Title: 3-(3-Hydroxyphenyl)propanoic acid

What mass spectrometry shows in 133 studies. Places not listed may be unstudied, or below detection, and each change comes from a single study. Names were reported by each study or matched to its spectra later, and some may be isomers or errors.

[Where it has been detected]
feces (Mus musculus) | 26 studies
feces (Homo sapiens) | 17 studies
blood plasma (Homo sapiens) | 15 studies
blood serum (Mus musculus) | 10 studies
rumen fluid (Bos taurus) | 8 studies
cecal contents (Mus musculus) | 8 studies
blood serum (Homo sapiens) | 7 studies
urine (Homo sapiens) | 6 studies
colon contents (Mus musculus) | 5 studies
cecal contents (Rattus norvegicus) | 4 studies
blood serum (Rattus norvegicus) | 4 studies
cecal contents (Gallus gallus) | 3 studies
feces (Rattus norvegicus) | 3 studies
blood plasma (Mus musculus) | 2 studies
jejunal contents (Bos grunniens) | 1 study
rectal contents (Bos taurus) | 1 study
blood serum (Bos taurus) | 1 study
blood plasma (Bos taurus) | 1 study
blood plasma (Capra hircus) | 1 study
rumen fluid (Capra hircus) | 1 study
blood serum (Capra hircus) | 1 study
feces (Felis catus) | 1 study
intestinal contents (Gallus gallus) | 1 study
colon (Homo sapiens) | 1 study
colorectum (Homo sapiens) | 1 study
feces (Manis javanica with Manis pentadactyla) | 1 study
blood serum (Moschus berezovskii) | 1 study
intestinal contents (Mus musculus) | 1 study
feces (Mus musculus with Romboutsia ilealis) | 1 study
intestine (Mus musculus) | 1 study
colon (Mus musculus) | 1 study
gut contents (Mus musculus) | 1 study
stomach (Mus musculus) | 1 study
urine (Mus musculus) | 1 study
rumen fluid (Ovis aries) | 1 study
colonic contents (Ovis aries) | 1 study
feces (Ovis aries) | 1 study
blood serum (Ovis aries) | 1 study
rumen contents (Ovis aries) | 1 study
blood plasma (Rattus norvegicus) | 1 study
blood serum (Sus scrofa) | 1 study
feces (Sus scrofa) | 1 study
grassland soil (microbial community) | 1 study

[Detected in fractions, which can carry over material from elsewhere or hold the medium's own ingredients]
urine, extracellular vesicles (Homo sapiens) | 1 study
proximal colon, mucus (Mus musculus) | 1 study
mid colon, mucus (Mus musculus) | 1 study
distal colon, mucus (Mus musculus) | 1 study

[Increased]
total flavonoids of Rhizoma Drynariae (67.5 mg/kg/d) vs untreated, both ovariectomized [blood serum of female Sprague-Dawley rats]: 3x (n=8)
hypoxic-ischemic brain damage vs sham surgery, both given saline [colonic and rectal feces of neonatal Wistar rats]: 1.7x (n=6)

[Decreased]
ultra-processed diet vs unprocessed diet (2 weeks each, crossover) [fasting blood plasma of adults in an inpatient feeding trial]: 2.1x (n=20)
transplant recipients at acute GvHD onset vs healthy sibling donors [EDTA blood plasma of adults]: 2.8x (n=12)
ovariectomy vs sham operation [blood serum of female Sprague-Dawley rats]: 4.9x (n=8)
4-day antibiotics vs untreated, distal colon [mucus layer scraped from the distal colon of mice]: 5.3x (n=8)
cefoperazone in drinking water vs clean water [feces of mice]: 32x (n=5)
10-HDA vs no supplement, both on ethanol diet [feces of male C57BL/6J mice]: 6x (n=6)
inflammatory bowel disease vs healthy [feces of pet cats]: 4.8x (n=11)
alimentary small cell lymphoma vs healthy [feces of pet cats]: 8.4x (n=11)
sodium butyrate vs saline for 2 weeks, both after hypoxic-ischemic brain damage [colonic and rectal feces of neonatal Wistar rats]: 1.7x (n=6)
antibiotic treatment vs untreated [feces of female C57BL/6J mice]: quantified only in control (n=8)
4-day antibiotics vs untreated, mid colon [mucus layer scraped from the mid colon of mice]: 34x (n=8)
4-day antibiotics vs untreated, proximal colon [mucus layer scraped from the proximal colon of mice]: 45x (n=8)